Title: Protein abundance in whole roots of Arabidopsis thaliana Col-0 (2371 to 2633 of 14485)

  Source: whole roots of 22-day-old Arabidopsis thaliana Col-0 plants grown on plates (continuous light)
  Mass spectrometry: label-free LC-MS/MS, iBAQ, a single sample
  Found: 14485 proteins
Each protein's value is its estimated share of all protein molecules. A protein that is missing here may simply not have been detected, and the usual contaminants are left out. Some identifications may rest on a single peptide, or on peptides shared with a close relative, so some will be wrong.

  MES2 (Methylesterase 2)	54 ppm
  At1g53760 ((thale cress) hypothetical protein)	54 ppm
  GSTU7 (Glutathione S-transferase U7)	54 ppm
  At5g14440 (Surfeit locus protein 2 (SURF2))	54 ppm
  At4g26870 (Aspartate--tRNA ligase 1, cytoplasmic)	54 ppm
  HEMB1 (Delta-aminolevulinic acid dehydratase 1, chloroplastic)	54 ppm
  APUM24 (Pumilio homolog 24)	54 ppm
  ABCI10 (ABC transporter I family member 10)	54 ppm
  PRXQ (Peroxiredoxin Q, chloroplastic)	54 ppm
  At5g64400 ((thale cress) hypothetical protein)	54 ppm
  AT3G05000	54 ppm
  ECT4 (YTH domain-containing protein ECT4)	54 ppm
  MDAR4 (Monodehydroascorbate reductase 4, peroxisomal)	54 ppm
  At5g45510 (Probable disease resistance protein At5g45510)	54 ppm
  At5g16810 (Protein kinase domain-containing protein)	54 ppm
  At1g29040 (50S ribosomal protein L34)	54 ppm
  CLSC5 (Probable methyltransferase At1g29790)	54 ppm
  MRPL11	54 ppm
  BGLU18 (Beta-D-glucopyranosyl abscisate beta-glucosidase)	54 ppm
  ACX2 (Acyl-coenzyme A oxidase 2, peroxisomal)	54 ppm
  At1g66180 (Peptidase A1 domain-containing protein)	54 ppm
  RTNLB5 (Reticulon-like protein B5)	54 ppm
  FTSZ2-2 (Cell division protein FtsZ homolog 2-2, chloroplastic)	54 ppm
  At4g04200 (Signal peptidase complex subunit 2)	54 ppm
  At5g19050 (Uncharacterized protein)	54 ppm
  ABA2 (Xanthoxin dehydrogenase)	53 ppm
  CLMP1 (Protein CLMP1)	53 ppm
  SDP6 (Glycerol-3-phosphate dehydrogenase SDP6, mitochondrial)	53 ppm
  CKS2 (Cyclin-dependent kinases regulatory subunit 2)	53 ppm
  HON4	53 ppm
  At3g45190 (SIT4 phosphatase-associated family protein)	53 ppm
  ATG3 (Autophagy-related protein 3)	53 ppm
  BDX (Protein BIIDXI)	53 ppm
  RH8 (DEAD-box ATP-dependent RNA helicase 8)	53 ppm
  At1g31730 (AP-4 complex subunit epsilon)	53 ppm
  At5g24710 (Uncharacterized protein At5g24710)	53 ppm
  At4g37210 (Tetratricopeptide SHNi-TPR domain-containing protein)	53 ppm
  GSTU1 (Glutathione S-transferase U1)	53 ppm
  CPN10-1 (10 kDa chaperonin 1, chloroplastic)	53 ppm
  RDL2 (Probable cysteine protease RDL2)	53 ppm
  ABCG34 (ABC transporter G family member 34)	53 ppm
  IBR3 (Probable acyl-CoA dehydrogenase IBR3)	53 ppm
  CIP1 (COP1-interactive protein 1)	53 ppm
  At3g18580 ((thale cress) hypothetical protein)	53 ppm
  RPL2-N (Large ribosomal subunit protein uL2mz, N-terminal part)	53 ppm
  PRF5 (Profilin-5)	53 ppm
  At5g42850 (Thioredoxin-like protein Clot)	53 ppm
  FATA2 (Oleoyl-acyl carrier protein thioesterase 2, chloroplastic)	53 ppm
  VAMP714 (Vesicle-associated membrane protein 714)	53 ppm
  RER3 (Protein RETICULATA-RELATED 3, chloroplastic)	52 ppm
  At2g23540 (GDSL esterase/lipase At2g23540)	52 ppm
  PSAK (Photosystem I reaction center subunit psaK, chloroplastic)	52 ppm
  CAS1 (Cycloartenol synthase)	52 ppm
  SAT3 (Serine acetyltransferase 3, mitochondrial)	52 ppm
  UGT75D1 (UDP-glycosyltransferase 75D1)	52 ppm
  EIF4B3 (Eukaryotic translation initiation factor 4B3)	52 ppm
  At3g17160 (At3g17160)	52 ppm
  LOG8 (Cytokinin riboside 5'-monophosphate phosphoribohydrolase LOG8)	52 ppm
  At1g09870 (Multiple inositol polyphosphate phosphatase 1)	52 ppm
  At5g60460 (Protein transport protein Sec61 subunit beta)	52 ppm
  XCP2 (Cysteine protease XCP2)	52 ppm
  AT5G17070	52 ppm
  INVB (Probable alkaline/neutral invertase B)	52 ppm
  At5g09620 (Octicosapeptide/Phox/Bem1p family protein)	52 ppm
  At1g77330 (1-aminocyclopropane-1-carboxylate oxidase 5)	52 ppm
  AHL3 (AT-hook motif nuclear-localized protein 3)	52 ppm
  At1g19450 (Sugar transporter ERD6-like 4)	52 ppm
  AT3G61540	52 ppm
  emb2742	52 ppm
  SCPL46 (Serine carboxypeptidase-like 46)	52 ppm
  ETFB (Electron transfer flavoprotein subunit beta, mitochondrial)	52 ppm
  P4H9 (Probable prolyl 4-hydroxylase 9)	52 ppm
  SC35 (Serine/arginine-rich splicing factor SC35)	52 ppm
  YIP4B (Protein YIP4b)	52 ppm
  RANBP1C (Ran-binding protein 1 homolog c)	52 ppm
  MBS2 (Protein METHYLENE BLUE SENSITIVITY 2)	52 ppm
  ADT6 (Arogenate dehydratase/prephenate dehydratase 6, chloroplastic)	52 ppm
  GSA1 (Glutamate-1-semialdehyde 2,1-aminomutase 1, chloroplastic)	51 ppm
  RPS29A (Small ribosomal subunit protein uS14z/uS14y/uS14x)	51 ppm
  PDF1 (Protodermal factor 1)	51 ppm
  BETAA-AD (Beta-adaptin-like protein A)	51 ppm
  At2g26730 (Probable inactive receptor kinase At2g26730)	51 ppm
  At5g53620 (DUF7725 domain-containing protein)	51 ppm
  At5g24840 (tRNA (guanine-N(7)-)-methyltransferase)	51 ppm
  At5g61820 (Stress up-regulated Nod 19 protein)	51 ppm
  PUMY (Pseudouridine-5'-phosphate glycosidase)	51 ppm
  CRWN1 (Protein CROWDED NUCLEI 1)	51 ppm
  MSRA1 (Peptide methionine sulfoxide reductase A1)	51 ppm
  At1g16740 (50S ribosomal protein L20)	51 ppm
  RH21 (DEAD-box ATP-dependent RNA helicase 21)	51 ppm
  At2g40600 (Appr-1-p processing enzyme family protein)	51 ppm
  HISN2 (Histidine biosynthesis bifunctional protein hisIE, chloroplastic)	51 ppm
  At1g21080 (At1g21080/T22I11_9)	51 ppm
  PEX22 (Peroxisome biogenesis protein 22)	51 ppm
  At4g35360 (Pantothenate kinase)	51 ppm
  MCCA (Methylcrotonoyl-CoA carboxylase subunit alpha, mitochondrial)	51 ppm
  STP1 (Sugar transport protein 1)	51 ppm
  At3g51350 (Eukaryotic aspartyl protease family protein)	51 ppm
  UBP1B (Oligouridylate-binding protein 1B)	51 ppm
  PFK1 (ATP-dependent 6-phosphofructokinase 1)	51 ppm
  RH35 (DEAD-box ATP-dependent RNA helicase 35)	51 ppm
  At2g38770 (Uncharacterized protein At2g38770)	51 ppm
  At1g54220 (Dihydrolipoyllysine-residue acetyltransferase component 3 of pyruvate dehydrogenase complex, mitochondrial)	51 ppm
  RH53 (DEAD-box ATP-dependent RNA helicase 53, mitochondrial)	51 ppm
  CYP71 (Peptidyl-prolyl cis-trans isomerase CYP71)	51 ppm
  LIF2 (Heterogeneous nuclear ribonucleoprotein Q)	51 ppm
  ACA1 (Calcium-transporting ATPase 1)	51 ppm
  At1g70650 (Uncharacterized protein)	51 ppm
  At3g13560 (Glucan endo-1,3-beta-glucosidase 4)	51 ppm
  ISU1 (Iron-sulfur cluster assembly protein 1)	51 ppm
  EXPA17 (Putative expansin-A17)	51 ppm
  At1g27020 (2-oxoadipate dioxygenase/decarboxylase)	51 ppm
  RPE (Ribulose-5-phosphate-3-epimerase, chloroplastic)	51 ppm
  At5g27430 (Signal peptidase complex subunit 3B)	50 ppm
  AK1 (Aspartokinase 1, chloroplastic)	50 ppm
  At1g44835 (YbaK/aminoacyl-tRNA synthetase-associated domain-containing protein)	50 ppm
  OMR1 (Threonine dehydratase biosynthetic, chloroplastic)	50 ppm
  KEA2 (K(+) efflux antiporter 2, chloroplastic)	50 ppm
  CKA4 (Casein kinase II subunit alpha-4, chloroplastic)	50 ppm
  HSP70-7 (Heat shock 70 kDa protein 7, chloroplastic)	50 ppm
  MAM1 (Methylthioalkylmalate synthase 1, chloroplastic)	50 ppm
  NMT3 (Phosphoethanolamine N-methyltransferase 3)	50 ppm
  At3g14920 (Peptide N-acetyl-beta-D-glucosaminyl asparaginase amidase A N-terminal domain-containing protein)	50 ppm
  SMB	50 ppm
  PDR2 (Probable manganese-transporting ATPase PDR2)	50 ppm
  LPAT2 (1-acyl-sn-glycerol-3-phosphate acyltransferase 2)	50 ppm
  LSM4 (Sm-like protein LSM4)	50 ppm
  CLPT1 (ATP-dependent Clp protease ATP-binding subunit CLPT1, chloroplastic)	50 ppm
  IPP2 (Isopentenyl-diphosphate Delta-isomerase II, chloroplastic)	50 ppm
  At4g17280 (Cytochrome b561 and DOMON domain-containing protein At4g17280)	50 ppm
  At5g04600 ((thale cress) hypothetical protein)	50 ppm
  At1g04290 ((thale cress) hypothetical protein)	50 ppm
  At5g55530 ((thale cress) hypothetical protein)	50 ppm
  CML42 (Calcium-binding protein CML42)	50 ppm
  CRRSP55 (Cysteine-rich repeat secretory protein 55)	50 ppm
  PME2 (Pectinesterase 2)	50 ppm
  At1g73180 (Eukaryotic translation initiation factor 2A)	49 ppm
  CSI1 (Protein CELLULOSE SYNTHASE INTERACTIVE 1)	49 ppm
  BXL1 (Beta-D-xylosidase 1)	49 ppm
  RPL1 (Large ribosomal subunit protein uL1c)	49 ppm
  PSB28 (Photosystem II reaction center PSB28 protein, chloroplastic)	49 ppm
  PAL4 (Phenylalanine ammonia-lyase 4)	49 ppm
  At1g43690 (Uncharacterized protein At1g43690)	49 ppm
  At4g31810 (Small ribosomal subunit protein mS47)	49 ppm
  IMPA3 (Importin subunit alpha-3)	49 ppm
  MSSP1 (Monosaccharide-sensing protein 1)	49 ppm
  AT3G50590	49 ppm
  VSR7 (Vacuolar-sorting receptor 7)	49 ppm
  MRF1 (MA3 DOMAIN-CONTAINING TRANSLATION REGULATORY FACTOR 1)	49 ppm
  XYN3 (Endo-1,4-beta-xylanase 3)	49 ppm
  At4g34215 (Probable carbohydrate esterase At4g34215)	49 ppm
  DHNAT1 (1,4-dihydroxy-2-naphthoyl-CoA thioesterase 1)	49 ppm
  At1g22510 (E3 ubiquitin-protein ligase RNF170)	49 ppm
  PERK1 (Proline-rich receptor-like protein kinase PERK1)	49 ppm
  LYM1 (LysM domain-containing GPI-anchored protein 1)	49 ppm
  PUR2 (Phosphoribosylamine--glycine ligase, chloroplastic)	49 ppm
  BAHD1 (BAHD acyltransferase At5g47980)	49 ppm
  At1g70570 (Anthranilate phosphoribosyltransferase)	49 ppm
  TRX4 (Thioredoxin H4)	49 ppm
  GEBPL (GLABROUS1 enhancer-binding protein-like)	49 ppm
  At4g20150 (Excitatory amino acid transporter)	49 ppm
  UPP (Uracil phosphoribosyltransferase, chloroplastic)	49 ppm
  At5g34940 (Heparanase-like protein 3)	49 ppm
  atpF (ATP synthase subunit b, chloroplastic)	49 ppm
  At5g23575 (Uncharacterized protein At5g23575)	49 ppm
  At5g28040 (Probable transcription factor At5g28040)	48 ppm
  CHY1 (3-hydroxyisobutyryl-CoA hydrolase 1)	48 ppm
  At2g20690 (Riboflavin synthase)	48 ppm
  At3g16350 (MYB transcription factor)	48 ppm
  ANNAT7 (Annexin D7)	48 ppm
  AT3G47800	48 ppm
  TGD5 (Protein TRIGALACTOSYLDIACYLGLYCEROL 5, chloroplastic)	48 ppm
  At3g60340 (Palmitoyl-protein thioesterase 1)	48 ppm
  CASP2 (Casparian strip membrane protein 2)	48 ppm
  At3g23325 (Uncharacterized protein At3g23325)	48 ppm
  SEC8 (Exocyst complex component SEC8)	48 ppm
  At3g15810 (Protein LURP-one-related 12)	48 ppm
  CRT3 (Calreticulin-3)	48 ppm
  At2g22795 (Uncharacterized protein)	48 ppm
  JAL9 (Jacalin-related lectin 9)	48 ppm
  At2g16760 (Calcium-dependent phosphotriesterase superfamily protein)	48 ppm
  At1g76870 ((thale cress) hypothetical protein)	48 ppm
  SCE1 (SUMO-conjugating enzyme SCE1)	48 ppm
  PER55 (Peroxidase 55)	48 ppm
  At4g26210 (Copia-like retroelement pol polyprotein)	48 ppm
  At4g16180 (Uncharacterized protein)	48 ppm
  At4g15770 (At4g15770)	48 ppm
  FATA (Oleoyl-acyl carrier protein thioesterase 1, chloroplastic)	48 ppm
  SDR2b (Short-chain dehydrogenase/reductase 2b)	48 ppm
  PAP3 (Probable plastid-lipid-associated protein 3, chloroplastic)	48 ppm
  ZOP1 (Zinc finger protein ZOP1)	48 ppm
  rpl2-A (Large ribosomal subunit protein uL2cz/uL2cy)	48 ppm
  HSP70-15 (Heat shock 70 kDa protein 15)	48 ppm
  DCI1 (Delta(3,5)-Delta(2,4)-dienoyl-CoA isomerase, peroxisomal)	48 ppm
  MTX1 (Mitochondrial outer membrane import complex protein METAXIN)	48 ppm
  AT2G47960	48 ppm
  At4g38040 (AT4G38040 protein)	48 ppm
  FTSH2 (ATP-dependent zinc metalloprotease FTSH 2, chloroplastic)	48 ppm
  UGT79B3 (UDP-glycosyltransferase 79B3)	48 ppm
  At3g07470 (DUF538 family protein)	48 ppm
  At2g01190 (AT2G01190 protein)	48 ppm
  At2g03820 (60S ribosomal export protein NMD3)	48 ppm
  AL4 (PHD finger protein ALFIN-LIKE 4)	48 ppm
  BCAT5 (Branched-chain-amino-acid aminotransferase 5, chloroplastic)	48 ppm
  At1g65020 (At1g65020)	48 ppm
  PP2AA3 (Serine/threonine-protein phosphatase 2A 65 kDa regulatory subunit A gamma isoform)	48 ppm
  At3g01930 (Major facilitator superfamily protein)	47 ppm
  PANK2 (Pantothenate kinase 2)	47 ppm
  At5g19485 (Translation initiation factor eIF2B subunit gamma)	47 ppm
  LTP10 (Non-specific lipid-transfer protein 10)	47 ppm
  ANN4 (Annexin D4)	47 ppm
  At5g02740 (Uncharacterized protein At5g02740)	47 ppm
  ALY4 (THO complex subunit 4D)	47 ppm
  TOL9 (TOM1-like protein 9)	47 ppm
  CAT1 (Catalase-1)	47 ppm
  At5g22020 (At5g22020)	47 ppm
  GYRA (DNA gyrase subunit A, chloroplastic/mitochondrial)	47 ppm
  SKIP (SNW/SKI-interacting protein)	47 ppm
  At4g32940 (Vacuolar-processing enzyme gamma-isozyme)	47 ppm
  UGT78D1 (Flavonol-3-O-rhamnosyltransferase)	47 ppm
  FAHD1 (Oxaloacetate tautomerase FAHD1, mitochondrial)	47 ppm
  LTPG16 (Non-specific lipid transfer protein GPI-anchored 16)	47 ppm
  At4g13350 (Uncharacterized protein AT4g13350)	47 ppm
  GRF8 (14-3-3-like protein G-BOX factor 14 kappa)	47 ppm
  At1g31850 (Probable methyltransferase PMT20)	47 ppm
  RBSK (Ribokinase)	47 ppm
  IQD31 (Protein IQ-DOMAIN 31)	47 ppm
  PILS5 (Protein PIN-LIKES 5)	47 ppm
  PAS1 (Peptidyl-prolyl cis-trans isomerase PASTICCINO1)	47 ppm
  At3g15360 (Thioredoxin M4, chloroplastic)	47 ppm
  DUT (Deoxyuridine 5'-triphosphate nucleotidohydrolase)	47 ppm
  CAD9 (Probable cinnamyl alcohol dehydrogenase 9)	47 ppm
  At1g77670 (At1g77670)	47 ppm
  At1g12200 (Flavin-containing monooxygenase FMO GS-OX-like 2)	47 ppm
  At1g26690 (Transmembrane emp24 domain-containing protein p24delta9)	47 ppm
  TGD2 (Protein TRIGALACTOSYLDIACYLGLYCEROL 2, chloroplastic)	47 ppm
  DMP2 (Protein DMP2)	47 ppm
  CKA2 (Casein kinase II subunit alpha-2)	47 ppm
  TRM112A (Multifunctional methyltransferase subunit TRM112 homolog A)	47 ppm
  UGT75B1 (UDP-glycosyltransferase 75B1)	47 ppm
  At1g64330 (At1g64330)	47 ppm
  RPL7D (Large ribosomal subunit protein uL30w)	47 ppm
  DIR21 (Dirigent protein 21)	47 ppm
  At4g01700 (Glycoside hydrolase family 19 catalytic domain-containing protein)	47 ppm
  AT3G52230	46 ppm
  AGD8 (Probable ADP-ribosylation factor GTPase-activating protein AGD8)	46 ppm
  At2g03640 (At2g03640)	46 ppm
  At5g66720 (Probable protein phosphatase 2C 80)	46 ppm
  At5g19140 ((thale cress) hypothetical protein)	46 ppm
  PAO5 (Probable polyamine oxidase 5)	46 ppm
  GRXS15 (Monothiol glutaredoxin-S15, mitochondrial)	46 ppm
  SH3P2 (SH3 domain-containing protein 2)	46 ppm
  LEC (Lectin-like protein LEC)	46 ppm
  At1g77540 (Acetyltransferase At1g77540)	46 ppm
  At5g49555 (Pyridine nucleotide-disulfide oxidoreductase domain-containing protein 2)	46 ppm
  MEE23 (Monolignol oxidoreductase AtBBE-like 15)	46 ppm
  At4g10280 ((thale cress) hypothetical protein)	46 ppm
  EBM (Mannosylglycoprotein endo-beta-mannosidase)	46 ppm
  At1g67280 (Probable lactoylglutathione lyase, chloroplastic)	46 ppm
  CSN6A (COP9 signalosome complex subunit 6a)	46 ppm
  AT5G64670	46 ppm
  EXPA14 (Expansin-A14)	46 ppm
  AHL23 (AT-hook motif nuclear-localized protein 23)	46 ppm